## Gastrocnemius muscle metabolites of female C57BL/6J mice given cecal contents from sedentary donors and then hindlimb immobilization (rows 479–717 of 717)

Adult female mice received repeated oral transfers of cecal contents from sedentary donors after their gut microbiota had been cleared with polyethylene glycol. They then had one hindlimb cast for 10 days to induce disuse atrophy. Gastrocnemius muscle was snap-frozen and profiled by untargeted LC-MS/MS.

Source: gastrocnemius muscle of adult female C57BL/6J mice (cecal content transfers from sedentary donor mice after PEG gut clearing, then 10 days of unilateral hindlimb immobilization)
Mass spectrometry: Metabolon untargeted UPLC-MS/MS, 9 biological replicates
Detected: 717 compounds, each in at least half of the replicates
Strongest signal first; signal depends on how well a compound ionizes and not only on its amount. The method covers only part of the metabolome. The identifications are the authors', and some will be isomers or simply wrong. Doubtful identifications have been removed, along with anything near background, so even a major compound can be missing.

MG 18:3: seen in 8 of 9; 2-Methylcitric acid or Homocitric acid; CAR 4:0;DC; Val-Gln; Deoxycholic acid; Pseudouridine; SM 18:1;O2/14:0 or SM 16:1;O2/16:0 (tentative); Glu-Glu; Mannose; LPI 18:2 (tentative); LPC 20:3 (tentative); Xylulose 5-phosphate; Deoxycytidine; Azelaic acid; Urocanic acid; Mannose 6-phosphate; Fructose.
Imidazolelactic acid; N-Acetylglutamic acid; CAR 22:4 (tentative); DG 16:0_18:1 (tentative); Ribitol; Pro-Gly; LPE 17:0 (tentative); Sphinganine; Fructoselysine; CAR 12:1; Ala-Leu; 1-Methyladenosine; Acetylglycine; Pentonic acid (tentative); Leu-Ala; 2,3-Dihydroxy-2-methylbutanoic acid; Pro-Ala.
CAR 15:0 (tentative); dTMP; Glutaric acid; Orotidine; Phe-Gly; Cer 18:1;O2/16:0;OH; Imidazoleacetic acid; Imidazolepropionic acid; Uracil; 3-Hydroxyhexanoic acid; CDP-choline; N-Acetylmethionine sulfoxide; Cer 18:0;O2/16:0; 12,13-DiHOME; PC P-16:0/16:1 (tentative); CAR 20:0 (tentative); Serotonin.
gamma-Glu-Thr; 2-Oxoarginine (tentative); 2-Aminophenol sulfate; N-Acetylglucosamine 6-phosphate; Kynurenine; 12-HHTrE; CAR 10:0; SM 18:2;O2/23:1 (tentative); SM 38:2;O2 (tentative): seen in 8 of 9; Isocitric lactone; N-Acetylarginine; 1-Methyl-4-imidazoleacetic acid; Galactose 1-phosphate; Sphingadienine; CDP-ethanolamine; PRPP; 3-Methylhistidine.
LPC 19:0; LPC 20:1 (tentative); CAR 10:1; UDP-glucuronic acid: seen in 8 of 9; PI 16:0_16:0 (tentative); Pyridoxamine 5'-phosphate; LPC 22:4 (tentative); Methionine sulfone; 4-Hydroxynonenal glutathione; 3'-AMP; gamma-Glu-Cys; Cholesterol sulfate; N6-Acetyllysine; Indole-3-carboxaldehyde; Glycerol 3-phosphate; LPC 15:0 (tentative); N-Acetylleucine.
9,10-DiHOME; 3,4-Dihydroxybutyric acid; Itaconic acid; Galactose 6-phosphate: seen in 7 of 9; PC O-18:0/20:4 (tentative); Caproic acid; FMN; Tyr-Gly; LPC 20:0; Ribulose or Xylulose; LPC 24:0; Nicotinamide N-oxide; CMP-N-acetylneuraminic acid; LPC O-16:0; Cholest-4-en-3-one: seen in 8 of 9; Tartronic acid; Cholic acid.
DG 18:1_18:1 (tentative): seen in 5 of 9; LPE O-16:0 (tentative): seen in 8 of 9; 7alpha-Hydroxy-3-oxo-4-cholestenoic acid; Ophthalmic acid; 7-Ketodeoxycholic acid; C-Glycosyltryptophan; gamma-Glu-Glu: seen in 8 of 9; Glycerophosphoinositol (tentative); Glucuronic acid; Taurocholic acid; 4-Hydroxyphenylpyruvic acid: seen in 8 of 9; SM 18:2;O2/24:2 (tentative): seen in 8 of 9; cis-Urocanic acid: seen in 7 of 9; N-Palmitoylglycine: seen in 8 of 9; gamma-Glu-Gln; Succinyladenosine; N-Lactoyl isoleucine.
Campesterol; N-Acetylglucosaminylasparagine; Cystathionine; Gln-Leu; Oxindolylalanine: seen in 5 of 9; 4-Pyridoxic acid; Adipic acid; Phenyllactic acid; Adenylosuccinic acid; 3-Hydroxyadipic acid: seen in 8 of 9; Tauromuricholic acid; Cinnamoylglycine; Lys-Leu; 3-Aminoisobutyric acid: seen in 6 of 9; gamma-Glu-Leu; Cysteine-glutathione disulfide; Lys-Ala.
N1-Acetylspermidine or N8-Acetylspermidine; Pyridoxamine; 2-Hydroxydecanedioic acid; MG 15:0: seen in 5 of 9; cis-3,4-Methyleneheptanoylglycine; CAR 9:0; LPC 14:0 (tentative); 3-Hydroxyhexanoylcarnitine; Dephospho-CoA; Hydroxytrimethyllysine (tentative); 2'-O-Methyluridine; Cer 32:1;O2 (tentative): seen in 8 of 9; S-Lactoylglutathione; N-Lactoyltyrosine; Thiamine; Hercynine (tentative); Hexanoylglycine.
Ribose 5-phosphate: seen in 6 of 9; 3-Methylglutaconic acid; N-Stearoylserine (tentative): seen in 8 of 9; Inositol 1-phosphate; S-Methylmethionine: seen in 8 of 9; N-Acetylglucosamine 1-phosphate; Ribulose 5-phosphate or Xylulose 5-phosphate; NMN; N-Acetylcarnosine: seen in 7 of 9; Phosphoenolpyruvic acid; N-Acetylglutamine; Suberic acid; S-Methylcysteine; 7-Methylguanine; gamma-Tocopherol or beta-Tocopherol: seen in 7 of 9; 3-(3-Hydroxyphenyl)propionic acid sulfate; LPC 22:0: seen in 8 of 9.
LPC O-18:0 (tentative); 5-Hydroxylysine; SM 39:2;O2 (tentative): seen in 8 of 9; Daidzein; CAR 22:0 (tentative); 2,3-Dihydroxyisovaleric acid; SM 40:3;O2 (tentative): seen in 6 of 9; Homocysteine; Xanthosine; Allothreonine: seen in 8 of 9; N-Acetyl-2-aminoadipic acid; 5-Methyluridine; Homocitrulline; Indole-3-propionic acid; Chiro-inositol; Maltopentaose: seen in 7 of 9; 2-Hydroxyisocaproic acid: seen in 7 of 9.
Riboflavin; CAR 24:0 (tentative); 3-Amino-2-piperidone: seen in 8 of 9; beta-Citrylglutamic acid; Thiamine monophosphate: seen in 7 of 9; CAR 24:1 (tentative); 4-Methylcatechol sulfate; NADHX (tentative): seen in 6 of 9; FA 16:1;DC (tentative): seen in 7 of 9; Gly-Ile: seen in 8 of 9; Salicylic acid: seen in 7 of 9; AICAR; N-Acetyltyrosine; N-Acetyltryptophan; CAR 22:1 (tentative): seen in 7 of 9; Butyrylglycine: seen in 6 of 9; epsilon-(gamma-Glutamyl)lysine.
Phytosphingosine; gamma-Glu-Lys; Biopterin; Chenodeoxycholic acid; Palmitoylcholine: seen in 8 of 9; p-Cresol sulfate; Homostachydrine (tentative): seen in 8 of 9; 5-Methylthioribose (tentative); Genistein sulfate (tentative): seen in 8 of 9; Phosphocreatine; gamma-Glu-Val: seen in 6 of 9; Coenzyme A: seen in 7 of 9; Enterolactone sulfate; 1,2,3-Benzenetriol sulfate: seen in 7 of 9; 2-Oxoglutaramic acid (tentative): seen in 5 of 9; Retinol; S-Methylglutathione.
Trp-Gly; PE 16:0_20:5 (tentative): seen in 5 of 9; N-Acetylputrescine: seen in 7 of 9; Thiamine pyrophosphate: seen in 5 of 9; Quinic acid: seen in 6 of 9; Bilirubin: seen in 7 of 9; Pyridoxal: seen in 5 of 9; N-Acetylisoleucine: seen in 5 of 9; Pimelic acid: seen in 5 of 9; Deoxyinosine: seen in 8 of 9; Glycerophosphoserine (tentative): seen in 7 of 9; dAMP: seen in 6 of 9; Pyroglutamylvaline: seen in 6 of 9; Sucrose: seen in 5 of 9; 3-Methoxytyrosine: seen in 5 of 9; Formiminoglutamic acid: seen in 7 of 9; Taurodeoxycholic acid: seen in 5 of 9.
N-Acetylisoputreanine: seen in 5 of 9.